## Metabolite changes in black soybeans (Glycine max) during sealed incubation of Sojae Semen Praeparatum: day 20 versus day 5, negative-ion LC-MS

Sojae Semen Praeparatum is made by molding steamed black soybeans, which have absorbed a herbal decoction, for five days. The beans are then washed and incubated sealed for fifteen more days. This comparison sets whole beans at the end of sealed incubation (day 20) against beans at the end of the mold stage (day 5). Both were profiled by untargeted reverse-phase LC-MS in negative ion mode, with putative compound annotations.

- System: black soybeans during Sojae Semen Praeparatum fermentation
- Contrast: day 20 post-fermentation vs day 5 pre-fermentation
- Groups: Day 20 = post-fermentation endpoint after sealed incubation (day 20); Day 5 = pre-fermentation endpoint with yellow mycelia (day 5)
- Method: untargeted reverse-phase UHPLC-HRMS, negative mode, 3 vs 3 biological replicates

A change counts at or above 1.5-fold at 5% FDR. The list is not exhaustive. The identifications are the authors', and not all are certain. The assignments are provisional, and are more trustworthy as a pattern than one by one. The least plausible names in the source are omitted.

Of 63 compounds tested, 3 were higher and 2 lower in “Day 20” than in “Day 5”.

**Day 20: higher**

| molecule | factor | q |
| --- | --- | --- |
| N-Acetylphenylalanine | 12-fold | 0.03 |
| Val-Gln | 7.5-fold | 0.03 |
| Phenyllactic acid | 5.1-fold | 0.04 |

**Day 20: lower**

| compound | factor | q |
| --- | --- | --- |
| Mannitol | 12-fold | 0.03 |
| Arabitol | 5-fold | 0.03 |

Mannitol (down about 12-fold) and arabitol (down 5-fold) fall between these stages, while N-acetylphenylalanine, the dipeptide Val-Gln and phenyllactic acid rise. The three replicates per stage are parallel tanks from a single fermentation batch, so they reflect tank-to-tank rather than batch-to-batch variation.